== Metabolites detected in mouse blood plasma across immunosuppression, Aspergillus fumigatus infection and antifungal treatment ==

Blood plasma was collected by heart puncture from mice in a study of how the lung and gut microbiomes respond to immune suppression and fungal infection. The animals were untreated, immunosuppressed with cortisone acetate, infected with virulent wild-type or avirulent pptA-deficient Aspergillus fumigatus with or without the antifungal voriconazole, or germ-free, and the compounds reported here are those detected across all of these animals together. Cortisone acetate is a glucocorticoid prodrug commonly used to make mice susceptible to invasive aspergillosis.

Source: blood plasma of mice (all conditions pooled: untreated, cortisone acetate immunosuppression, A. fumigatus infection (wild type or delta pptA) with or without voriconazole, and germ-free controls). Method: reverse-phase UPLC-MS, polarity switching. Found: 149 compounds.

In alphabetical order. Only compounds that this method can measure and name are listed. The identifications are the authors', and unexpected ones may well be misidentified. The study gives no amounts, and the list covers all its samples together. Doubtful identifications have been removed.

* 1-Methyladenosine
* 2-Aminoadipic acid
* 2-Aminobutyric acid or GABA
* 2-Hydroxybutyric acid or 3-Hydroxybutyric acid
* 2-Hydroxyisocaproic acid
* 2-Hydroxyoctanoic acid
* 2-Oxoglutaric acid
* 3-Methyl-2-oxovaleric acid
* 3-Methylhistidine
* 3-Ureidopropionic acid
* 4-Guanidinobutanoic acid
* 4-Hydroxybenzaldehyde
* 4-Hydroxycinnamic acid
* 4-Hydroxyhippuric acid
* 4-Hydroxyproline
* 5-Hydroxytryptophan
* 5-Methoxytryptophan
* 5-Methylcytosine
* 5-Methyluridine
* Acetylcholine
* Acetylglycine
* Alanine
* alpha-Muricholic acid or beta-Muricholic acid or omega-Muricholic acid
* Anserine
* Arginine
* Argininosuccinic acid
* Ascorbic acid
* Asparagine
* Aspartic acid
* Betaine
* Biotin
* CAR 10:0
* CAR 2:0
* CAR 3:0
* CAR 4:0
* CAR 5:0
* CAR 8:0
* Carnitine
* Cholic acid
* Choline
* Citric acid
* Citrulline
* Creatine
* Cystine
* Cytidine
* Cytosine
* Daidzein
* Deoxycytidine
* Deoxyuridine
* Diaminopimelic acid
* Dihydroxybenzoic acid
* Ethylmalonic acid
* Ferulic acid
* Fumaric acid
* Galactaric acid
* Genistein
* Gluconic acid
* Glucosamine or Galactosamine
* Glucuronic acid
* Glutamic acid
* Glutamine
* Glutathione disulfide
* Gly-Val
* Glyceric acid
* Glycine
* Glycocholic acid
* Glycolic acid
* Glyoxylic acid
* Guanidoacetic acid
* Hexanoylglycine
* Hexitol
* Hexose
* Hippuric acid
* Histidine
* Homoarginine
* Homocitrulline
* Homoveratric acid
* Hyocholic acid
* Hypotaurine
* Indole-3-acetic acid
* Indole-3-carboxaldehyde
* Indole-3-propionic acid
* Indoleacrylic acid
* Indolelactic acid
* Indoxyl sulfate
* Inosine
* Isocitric acid
* Isoleucine
* Isovalerylglycine
* Kynurenic acid
* Kynurenine
* Lactic acid
* Leucine
* Lysine
* Malic acid
* Methionine
* Methionine sulfoxide
* N-Acetylalanine
* N-Acetylarginine
* N-Acetylglucosamine
* N-Acetylglutamic acid
* N-Acetylglutamine
* N-Acetyllysine
* N-Acetylmethionine
* N-Acetylneuraminic acid
* N-Acetylornithine
* N-Acetylphenylalanine
* N-Acetyltyrosine
* N-Formylmethionine
* N8-Acetylspermidine
* Naringenin
* Nicotinamide
* Ornithine
* Pantothenic acid
* Pentitol
* Pentose
* Phenylalanine
* Phenyllactic acid
* Phosphoenolpyruvic acid
* Pipecolic acid
* Proline
* Pyridoxal
* Pyridoxine
* Pyroglutamic acid
* Pyruvic acid
* Riboflavin
* Salicylic acid
* Serine
* Serotonin
* Spermine
* Succinic acid
* Taurine
* Tauro-alpha-muricholic acid or Tauro-beta-muricholic acid
* Taurochenodeoxycholic acid
* Tauroursodeoxycholic acid
* Thiamine
* Threonic acid
* Threonine
* Thymidine
* Trigonelline
* Trimethylamine N-oxide
* Tryptophan
* Tyrosine
* Uracil
* Uric acid
* Uridine
* Valine
* Xanthosine
* Xanthurenic acid

Many of these compounds come from gut bacteria or are modified by them, including indole-3-propionic acid, indoxyl sulfate, hippuric acid and the bacterial cell-wall component diaminopimelic acid. Muricholic acids and their taurine conjugates are bile acids typical of mice. The soy isoflavones daidzein and genistein and the flavanone naringenin most likely come from the plant-based chow.